Title: Skeletal muscle metabolites across diet and NQO1 transgene in mice

Male C57BL/6J mice, either wild type or transgenic for rat NQO1 under a CMV promoter, were fed standard chow or a high-fat diet. Skeletal muscle was collected after a 24-hour fast and 3-hour refeed and profiled by untargeted LC-MS/MS. NQO1 is an Nrf2-induced flavoenzyme that reduces quinones using NAD(P)H and so helps protect cells from oxidative stress.

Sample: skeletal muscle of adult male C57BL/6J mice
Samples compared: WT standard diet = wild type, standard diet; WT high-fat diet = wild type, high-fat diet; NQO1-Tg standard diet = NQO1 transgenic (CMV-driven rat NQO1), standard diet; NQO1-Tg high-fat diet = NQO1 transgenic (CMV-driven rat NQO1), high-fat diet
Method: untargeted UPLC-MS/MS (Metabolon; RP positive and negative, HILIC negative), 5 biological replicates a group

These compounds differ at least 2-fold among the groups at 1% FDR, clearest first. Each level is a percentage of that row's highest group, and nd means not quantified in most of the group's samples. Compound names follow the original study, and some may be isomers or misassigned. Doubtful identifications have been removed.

Lauric acid  WT standard diet = 6, WT high-fat diet = 100, NQO1-Tg standard diet = 6, NQO1-Tg high-fat diet = 98
DG 30:1  WT standard diet = 4, WT high-fat diet = 100, NQO1-Tg standard diet = 2, NQO1-Tg high-fat diet = 70
Cer 32:1;O2  WT standard diet = 9, WT high-fat diet = 100, NQO1-Tg standard diet = 7, NQO1-Tg high-fat diet = 77
PC 14:0_20:4  WT standard diet = 13, WT high-fat diet = 100, NQO1-Tg standard diet = 12, NQO1-Tg high-fat diet = 84
FA 12:1  WT standard diet = 11, WT high-fat diet = 81, NQO1-Tg standard diet = 11, NQO1-Tg high-fat diet = 100
DG 18:2_18:2  WT standard diet = 100, WT high-fat diet = 15, NQO1-Tg standard diet = 81, NQO1-Tg high-fat diet = 11
SM 18:1;O2/14:0 or SM 16:1;O2/16:0  WT standard diet = 22, WT high-fat diet = 100, NQO1-Tg standard diet = 15, NQO1-Tg high-fat diet = 92
PC 14:0_16:0  WT standard diet = 27, WT high-fat diet = 100, NQO1-Tg standard diet = 24, NQO1-Tg high-fat diet = 94
DG 18:2_18:3  WT standard diet = 100, WT high-fat diet = 19, NQO1-Tg standard diet = 79, NQO1-Tg high-fat diet = 12
CAR 12:0  WT standard diet = 20, WT high-fat diet = 51, NQO1-Tg standard diet = 14, NQO1-Tg high-fat diet = 100
DG 18:1_18:2  WT standard diet = 100, WT high-fat diet = 35, NQO1-Tg standard diet = 72, NQO1-Tg high-fat diet = 25
MG 14:0  WT standard diet = 21, WT high-fat diet = 100, NQO1-Tg standard diet = 17, NQO1-Tg high-fat diet = 99
Trimethylamine N-oxide  WT standard diet = 50, WT high-fat diet = 14, NQO1-Tg standard diet = 100, NQO1-Tg high-fat diet = 13
PE 18:0_20:4  WT standard diet = 39, WT high-fat diet = 100, NQO1-Tg standard diet = 24, NQO1-Tg high-fat diet = 73
Capric acid  WT standard diet = 33, WT high-fat diet = 99, NQO1-Tg standard diet = 36, NQO1-Tg high-fat diet = 100
DG 18:2_22:6  WT standard diet = 100, WT high-fat diet = 31, NQO1-Tg standard diet = 100, NQO1-Tg high-fat diet = 26
DG 14:0_18:2  WT standard diet = 33, WT high-fat diet = 98, NQO1-Tg standard diet = 26, NQO1-Tg high-fat diet = 100
CAR 18:3  WT standard diet = 100, WT high-fat diet = 11, NQO1-Tg standard diet = 38, NQO1-Tg high-fat diet = 29
3-Hydroxybutyric acid  WT standard diet = 26, WT high-fat diet = 95, NQO1-Tg standard diet = 31, NQO1-Tg high-fat diet = 100
CAR 18:2  WT standard diet = 100, WT high-fat diet = 14, NQO1-Tg standard diet = 54, NQO1-Tg high-fat diet = 40
SPB 16:1;O2  WT standard diet = 24, WT high-fat diet = 100, NQO1-Tg standard diet = 21, NQO1-Tg high-fat diet = 65
3-Hydroxyoctanoic acid  WT standard diet = 29, WT high-fat diet = 100, NQO1-Tg standard diet = 31, NQO1-Tg high-fat diet = 91
DG 18:2_20:4  WT standard diet = 100, WT high-fat diet = 42, NQO1-Tg standard diet = 69, NQO1-Tg high-fat diet = 27
Myristic acid  WT standard diet = 32, WT high-fat diet = 100, NQO1-Tg standard diet = 22, NQO1-Tg high-fat diet = 92
DG 14:0_18:1 or DG 16:0_16:1  WT standard diet = 39, WT high-fat diet = 100, NQO1-Tg standard diet = 28, NQO1-Tg high-fat diet = 87
3-Hydroxydodecanoic acid  WT standard diet = 34, WT high-fat diet = 100, NQO1-Tg standard diet = 34, NQO1-Tg high-fat diet = 90
PC 16:1_18:3  WT standard diet = 100, WT high-fat diet = 44, NQO1-Tg standard diet = 87, NQO1-Tg high-fat diet = 45
PE 18:2_20:4  WT standard diet = 52, WT high-fat diet = 100, NQO1-Tg standard diet = 42, NQO1-Tg high-fat diet = 85
DG 16:0_18:3  WT standard diet = 100, WT high-fat diet = 51, NQO1-Tg standard diet = 90, NQO1-Tg high-fat diet = 32
Acetylglycine  WT standard diet = 33, WT high-fat diet = 56, NQO1-Tg standard diet = 35, NQO1-Tg high-fat diet = 100
FA 16:2  WT standard diet = 97, WT high-fat diet = 34, NQO1-Tg standard diet = 100, NQO1-Tg high-fat diet = 35
CAR 6:0  WT standard diet = 35, WT high-fat diet = 70, NQO1-Tg standard diet = 37, NQO1-Tg high-fat diet = 100
PE 16:0_20:4  WT standard diet = 52, WT high-fat diet = 100, NQO1-Tg standard diet = 40, NQO1-Tg high-fat diet = 77
DG 16:0_18:2  WT standard diet = 100, WT high-fat diet = 50, NQO1-Tg standard diet = 81, NQO1-Tg high-fat diet = 38
CAR 10:0;OH  WT standard diet = 28, WT high-fat diet = 91, NQO1-Tg standard diet = 30, NQO1-Tg high-fat diet = 100
2-Hydroxydecanoic acid  WT standard diet = 39, WT high-fat diet = 86, NQO1-Tg standard diet = 45, NQO1-Tg high-fat diet = 100
CAR 10:1  WT standard diet = 100, WT high-fat diet = 22, NQO1-Tg standard diet = 70, NQO1-Tg high-fat diet = 63
FA 18:3  WT standard diet = 100, WT high-fat diet = 31, NQO1-Tg standard diet = 59, NQO1-Tg high-fat diet = 24
LPE 18:0  WT standard diet = 52, WT high-fat diet = 100, NQO1-Tg standard diet = 44, NQO1-Tg high-fat diet = 81
FA 16:3  WT standard diet = 100, WT high-fat diet = 38, NQO1-Tg standard diet = 97, NQO1-Tg high-fat diet = 52
FAD  WT standard diet = 44, WT high-fat diet = 64, NQO1-Tg standard diet = 65, NQO1-Tg high-fat diet = 100
PE 18:0_18:2  WT standard diet = 53, WT high-fat diet = 100, NQO1-Tg standard diet = 38, NQO1-Tg high-fat diet = 86
3-Hydroxyhexanoic acid  WT standard diet = 43, WT high-fat diet = 100, NQO1-Tg standard diet = 45, NQO1-Tg high-fat diet = 95
PC 18:0_20:4  WT standard diet = 53, WT high-fat diet = 100, NQO1-Tg standard diet = 41, NQO1-Tg high-fat diet = 69
PC P-16:0/18:1  WT standard diet = 100, WT high-fat diet = 63, NQO1-Tg standard diet = 63, NQO1-Tg high-fat diet = 29
CAR 14:0  WT standard diet = 42, WT high-fat diet = 50, NQO1-Tg standard diet = 26, NQO1-Tg high-fat diet = 100
PE 16:0_16:0  WT standard diet = 49, WT high-fat diet = 100, NQO1-Tg standard diet = 30, NQO1-Tg high-fat diet = 79
CoA-glutathione  WT standard diet = 30, WT high-fat diet = 100, NQO1-Tg standard diet = 28, NQO1-Tg high-fat diet = 59
N-(ADP-ribosyl)-arginine  WT standard diet = 43, WT high-fat diet = 62, NQO1-Tg standard diet = 42, NQO1-Tg high-fat diet = 100
SM 37:1;O2  WT standard diet = 100, WT high-fat diet = 57, NQO1-Tg standard diet = 94, NQO1-Tg high-fat diet = 42
MG 20:2  WT standard diet = 100, WT high-fat diet = 29, NQO1-Tg standard diet = 92, NQO1-Tg high-fat diet = 30
CAR 6:0;OH  WT standard diet = 47, WT high-fat diet = 97, NQO1-Tg standard diet = 52, NQO1-Tg high-fat diet = 100
Cer 18:2;O2/22:0  WT standard diet = 54, WT high-fat diet = 100, NQO1-Tg standard diet = 36, NQO1-Tg high-fat diet = 90
CAR 8:0  WT standard diet = 49, WT high-fat diet = 56, NQO1-Tg standard diet = 32, NQO1-Tg high-fat diet = 100
2-Oxoglutaric acid  WT standard diet = 44, WT high-fat diet = 72, NQO1-Tg standard diet = 37, NQO1-Tg high-fat diet = 100
PS 18:0_20:4  WT standard diet = 60, WT high-fat diet = 100, NQO1-Tg standard diet = 44, NQO1-Tg high-fat diet = 70
DG 16:0_22:6  WT standard diet = 100, WT high-fat diet = 41, NQO1-Tg standard diet = 87, NQO1-Tg high-fat diet = 36
4-Hydroxybutyric acid  WT standard diet = 39, WT high-fat diet = 52, NQO1-Tg standard diet = 46, NQO1-Tg high-fat diet = 100
DG 34:3  WT standard diet = 100, WT high-fat diet = 50, NQO1-Tg standard diet = 58, NQO1-Tg high-fat diet = 43
S-Methylcysteine  WT standard diet = 50, WT high-fat diet = 82, NQO1-Tg standard diet = 59, NQO1-Tg high-fat diet = 100
LPE P-18:1  WT standard diet = 96, WT high-fat diet = 67, NQO1-Tg standard diet = 100, NQO1-Tg high-fat diet = 45

The main split follows diet, not genotype. Lauric, myristic and capric acid, and lipids carrying 14:0 chains, peak in both high-fat groups. Diacylglycerols rich in linoleate or linolenate peak in the chow-fed groups, and linoleoyl- and linolenoylcarnitine peak in wild-type mice on chow.